Title: Lipids identified in human breast milk by reversed-phase LC-MS in negative ion mode

Breast milk was collected from mothers in Poland, the Netherlands and Italy between 2 and 24 weeks after birth. Lipids were extracted with chloroform–methanol and separated on a C18 column before Orbitrap mass spectrometry. Negative ionization favours acidic and polar membrane lipids such as phosphatidylethanolamines, phosphatidylinositols and lysophospholipids, which in milk come mostly from the membrane surrounding the fat globules.

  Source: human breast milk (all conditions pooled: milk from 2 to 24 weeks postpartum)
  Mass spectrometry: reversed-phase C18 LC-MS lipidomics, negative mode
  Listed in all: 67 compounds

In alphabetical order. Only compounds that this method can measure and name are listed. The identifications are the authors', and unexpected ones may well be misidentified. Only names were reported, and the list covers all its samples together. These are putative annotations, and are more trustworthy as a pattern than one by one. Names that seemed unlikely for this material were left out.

Cer 18:0;O2/16:0; Cer 18:0;O2/22:0; Cer 18:0;O2/24:0; Cer 18:1;O2/16:0; Cer 18:1;O2/18:0; Cer 18:1;O2/20:0; Cer 18:1;O2/22:0; Cer 18:1;O2/23:0; Cer 18:1;O2/24:0; Cer 18:1;O2/24:1; LPC 16:0; LPC 18:0; LPC 18:1; LPC 18:2; LPE 16:0; LPE 18:0; LPE 18:1; LPE 18:2; LPE 20:4; LPE 22:6; PA 16:0_18:1; PA 16:0_18:2; PA 18:0_18:1; PA 18:0_18:2.
PC 14:0_16:0; PC 14:0_18:2; PC 16:0_16:0; PC 16:0_16:1; PC 16:0_18:0; PC 16:0_18:1; PC 16:0_18:2; PC 16:0_18:3; PC 16:0_20:4; PC 18:0_18:1; PC 18:0_20:3; PC 18:0_20:4; PC 18:1_18:1; PC 18:1_18:2; PE 16:0_16:1; PE 16:0_18:1; PE 16:0_18:2; PE 16:0_20:4; PE 16:0_22:6; PE 18:0_18:1; PE 18:0_18:2; PE 18:0_20:3; PE 18:0_20:4; PE 18:0_22:6.
PE 18:1_18:1; PE 18:1_18:2; PE 18:2_18:2; PE 38:5; PE P-16:0_18:1; PE P-16:0_18:2; PE P-16:0_20:4; PE P-16:0_22:6; PE P-18:0_18:2; PE P-18:0_20:4; PE P-18:0_22:6; PE P-36:2; PI 16:0_18:1; PI 18:0_18:1; PI 18:0_18:2; PI 18:0_20:3; PI 18:0_20:4; PS 18:0_18:2; SM 38:1;O2.

The list is made up of polar lipids. These include ethanolamine plasmalogens carrying arachidonic (20:4) and docosahexaenoic (22:6) acid chains, and ceramides built on sphingosine or sphinganine bases with mostly saturated long chains. Triacylglycerols, the bulk of milk fat, ionize poorly in this mode. The list combines 189 samples, which were repeat collections from 36 donors across all lactation stages, so it cannot show changes over lactation.